== Metabolites in the culture medium of wild-type mouse mammary gland explants ==

Mammary glands were taken from non-inducible wild-type mice that were fed the same doxycycline diet as siblings carrying doxycycline-inducible MYC and Neu (HER2) oncogenes in the mammary epithelium. The glands were dissected and cultured for 8 hours in high-glucose DMEM with mammary epithelial supplements. The spent medium was then analysed by targeted GC-MS.

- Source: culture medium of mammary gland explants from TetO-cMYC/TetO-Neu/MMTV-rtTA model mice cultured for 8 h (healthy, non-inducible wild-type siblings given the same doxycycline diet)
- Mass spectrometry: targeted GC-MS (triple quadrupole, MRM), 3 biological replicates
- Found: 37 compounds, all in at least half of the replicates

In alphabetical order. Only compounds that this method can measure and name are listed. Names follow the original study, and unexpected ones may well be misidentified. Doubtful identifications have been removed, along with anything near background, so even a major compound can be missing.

- 2-Oxoglutaric acid
- Alanine
- Asparagine
- Aspartic acid
- Citric acid
- Cysteine
- Fumaric acid
- Glucose
- Glutamic acid
- Glutamine
- Glycerol
- Glycine
- Histidine
- Hydroxyproline
- Hypotaurine
- Isoleucine
- Lactic acid
- Leucine
- Lysine
- Malic acid
- Methionine
- myo-Inositol
- Ornithine
- Pantothenic acid
- Phenylalanine
- Proline
- Putrescine
- Pyruvic acid
- Serine
- Succinic acid
- Taurine
- Threonine
- Tryptophan
- Tyrosine
- Uracil
- Urea
- Valine

The list mixes components supplied by the medium, such as glucose and essential amino acids, with compounds that the tissue likely released, including lactic acid, urea, ornithine and putrescine. Hydroxyproline comes mainly from collagen breakdown, which points to a contribution from the gland's stroma.